# Untargeted metabolite survey of human EDTA plasma from healthy blood donors (rows 1–257 of 515)

The plasma came from generally healthy adult blood donors recruited at English blood donation centres. Samples were taken at baseline without fasting and stored frozen as EDTA plasma. They were then profiled by untargeted liquid chromatography–tandem mass spectrometry with several chromatographic and ionisation modes. The donors were part of a large study of how genetic variation shapes circulating metabolite levels.

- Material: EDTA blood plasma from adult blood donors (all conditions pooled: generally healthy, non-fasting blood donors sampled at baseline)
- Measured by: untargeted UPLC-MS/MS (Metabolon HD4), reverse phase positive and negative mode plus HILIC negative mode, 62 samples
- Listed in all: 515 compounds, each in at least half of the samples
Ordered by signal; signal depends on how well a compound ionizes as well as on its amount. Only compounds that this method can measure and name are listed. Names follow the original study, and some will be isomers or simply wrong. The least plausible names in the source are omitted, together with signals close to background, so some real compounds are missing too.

rank	molecule
1	Citric acid
2	Oleic acid or Vaccenic acid
3	Palmitic acid
4	Stearic acid
5	Linoleic acid
6	Proline
7	Glutamine
8	Carnitine
9	Valine
10	Leucine
11	Arachidonic acid
12	Glucose
13	Histidine
14	Palmitoleic acid
15	Alanine
16	Isoleucine
17	PC 16:0_18:2 (tentative)
18	Betaine
19	Creatinine
20	Malonic acid
21	Phenylalanine
22	Glycerophosphocholine
23	Arginine
24	Lysine
25	Lactic acid
26	Creatine
27	Myristic acid
28	alpha-Tocopherol
29	LPC 16:0
30	Docosahexaenoic acid
31	Ornithine
32	Citrulline
33	PC 18:0_18:2 (tentative)
34	Urea
35	PC 16:0_18:1 (tentative)
36	Glutamic acid
37	Threonine
38	LPC 18:2
39	FA 18:3
40	PC 16:0_20:4 (tentative)
41	Uric acid
42	Tyrosine
43	p-Cresol sulfate
44	Choline
45	FA 20:3
46	Threonic acid
47	SM 34:1;O2
48	Methionine
49	Asparagine
50	PC 16:0_20:3 (tentative)
51	Stachydrine
52	Tryptophan
53	FA 20:1
54	LPC 18:0
55	Cholesterol
56	LPC 18:1
57	2-Hydroxypalmitic acid
58	CMPF
59	CAR 2:0
60	PC 18:0_20:4
61	EPA
62	Lauric acid
63	Erythronic acid (tentative)
64	Serine
65	FA 22:5
66	FA 20:2
67	Pyroglutamine (tentative)
68	Glycine
69	1-Methylhistidine
70	Pipecolic acid
71	MG 16:0
72	PC 16:0_22:5 (tentative)
73	SM 18:1;O2/24:1 or SM 18:2;O2/24:0 (tentative)
74	Ketoleucine
75	trans-4-Hydroxyproline
76	Theobromine
77	Pyroglutamic acid
78	FA 17:1
79	LPC 20:4 (tentative)
80	PC 18:0_18:1
81	LPC 16:0 (tentative)
82	1,5-Anhydroglucitol
83	PC 18:1_18:2 (tentative)
84	3-Methyl-2-oxovaleric acid
85	FA 22:4
86	Arachidic acid
87	SM 18:1;O2/22:0 (tentative)
88	FA 14:1
89	Caffeine
90	Indoxyl sulfate
91	Trigonelline
92	Hippuric acid
93	PC 16:0_20:5 (tentative)
94	Phenol sulfate
95	Inosine
96	SM 42:3;O2 (tentative)
97	SM 18:1;O2/18:0
98	Isocitric acid
99	3-Methylhistidine
100	Retinol
101	FA 19:1
102	2-Hydroxystearic acid
103	SM 18:2;O2/16:0 or SM 18:1;O2/16:1 (tentative)
104	ADMA or SDMA
105	PC 16:0_16:1 (tentative)
106	Hypoxanthine
107	LPC 18:2 (tentative)
108	Capric acid
109	Deoxycarnitine
110	2-Aminobutyric acid
111	2-Oxoglutaric acid
112	2-Hydroxybutyric acid
113	Dimethylglycine
114	LPC 20:3 (tentative)
115	gamma-Glu-Gln
116	Succinic acid
117	Glycochenodeoxycholic acid
118	Catechol sulfate
119	Phenylacetylglutamine
120	Palmitamide
121	Taurine
122	Sulfate (tentative)
123	Phosphate
124	SM 18:1;O2/14:0 or SM 16:1;O2/16:0 (tentative)
125	LPI 18:0
126	Glyceric acid
127	Homoarginine
128	LPI 20:4 (tentative)
129	Trimethylamine N-oxide
130	Dehydroepiandrosterone sulfate
131	LPC 22:6 (tentative)
132	FA 22:1
133	SM 41:2;O2 (tentative)
134	Linoleamide
135	Theanine
136	PC 16:0_16:0
137	Quinic acid
138	Guanidoacetic acid
139	N6,N6,N6-Trimethyllysine
140	Caprylic acid
141	Uridine
142	SM 18:1;O2/23:0 (tentative)
143	MG 18:2
144	LPC 16:1 (tentative)
145	Fructose
146	SM 18:1;O2/18:1 or SM 18:2;O2/18:0
147	N-Methylproline
148	Aspartic acid
149	Nonadecanoic acid
150	Pyruvic acid
151	3-Hydroxybutyric acid
152	MG 16:1 (tentative)
153	N1-Methyl-2-pyridone-5-carboxamide
154	gamma-Tocopherol or beta-Tocopherol
155	Deoxycholic acid
156	LPC 18:1 (tentative)
157	Arabonic acid or Xylonic acid
158	MG 18:1
159	Ethylmalonic acid
160	Kynurenine
161	CAR 3:0
162	SM 38:2;O2 (tentative)
163	Indole-3-acetic acid
164	3-Methyl-2-oxobutanoic acid
165	MG 20:4
166	CAR 18:1
167	LPE 18:2 (tentative)
168	PE 18:0_18:2 (tentative)
169	PC 17:0_18:2 (tentative)
170	3-Hydroxyisobutyric acid
171	Cystine
172	LPE P-16:0 (tentative)
173	myo-Inositol
174	LPI 18:2 (tentative)
175	SM 39:1;O2 (tentative)
176	13-HODE or 9-HODE
177	Indole-3-propionic acid
178	Bilirubin
179	LPE P-18:0 (tentative)
180	SM 18:0;O2/16:0 (tentative)
181	FA 11:1
182	MG 14:0
183	PC 16:1_16:1 (tentative)
184	Malic acid
185	PE 18:0_20:4 (tentative)
186	LPI 18:1 (tentative)
187	CAR 16:0
188	Androsterone sulfate
189	PE P-18:0/20:4 (tentative)
190	LPE P-18:1 (tentative)
191	LPC 22:5 (tentative)
192	LPC 20:5 (tentative)
193	3-Hydroxypyridine sulfate
194	2-Hydroxy-3-methylbutyric acid
195	LPI 16:0 (tentative)
196	Indolelactic acid
197	beta-Alanine
198	FA 12:1
199	CAR 10:1
200	Cysteine
201	Xanthine
202	4-Methylcatechol sulfate
203	Theophylline
204	Pseudouridine
205	Stearidonic acid
206	CAR 18:2 (tentative)
207	Chenodeoxycholic acid
208	LPE 20:4 (tentative)
209	17-Methylstearic acid
210	Acetylglycine
211	LPC 14:0
212	Heptanoic acid
213	PC 15:0_18:2 (tentative)
214	4-Hydroxyphenyllactic acid
215	PC 15:0_18:1 (tentative)
216	LPE 18:0 (tentative)
217	Pregnenediol disulfate (tentative)
218	2-Piperidone
219	7alpha-Hydroxy-3-oxo-4-cholestenoic acid
220	3-Hydroxy-3-methylglutaric acid
221	PC 14:0_16:0
222	Mannose
223	3-Aminoisobutyric acid
224	MG 20:3
225	Glycerol
226	Caproic acid
227	FA 22:2
228	Hypaphorine
229	PE 16:0_22:6 (tentative)
230	CAR 8:0
231	Fumaric acid
232	Pro-Hyp
233	5-Acetylamino-6-amino-3-methyluracil
234	N-Acetylserine
235	PC 17:0_18:1 (tentative)
236	CAR 12:0
237	Acisoga
238	7-Methylguanine
239	LPE 18:0
240	Gulonic acid (tentative)
241	Methylsuccinic acid
242	LPA 16:0
243	Cer 18:1;O2/16:0
244	Isobutyrylcarnitine
245	Methionine sulfoxide
246	Nicotinamide
247	CAR 14:1 (tentative)
248	4-Pyridoxic acid
249	LPE 22:6 (tentative)
250	CAR 10:0
251	Gluconic acid
252	Sulfolithocholylglycine (tentative)
253	PE 16:0_18:2
254	Glycocholenic acid sulfate (tentative)
255	LPE 16:0
256	CAR 4:0
257	LPC 15:0 (tentative)

Citrate, long-chain free fatty acids (oleic, palmitic, stearic and linoleic), carnitine and the proteinogenic amino acids lead the list, with lysophosphatidylcholines and phosphatidylcholines close behind. Diet- and gut-microbe-derived compounds also appear, such as p-cresol sulfate, CMPF, stachydrine, theobromine and caffeine. Signal intensity also depends on how readily each compound ionises, so the ranking does not directly give relative concentrations.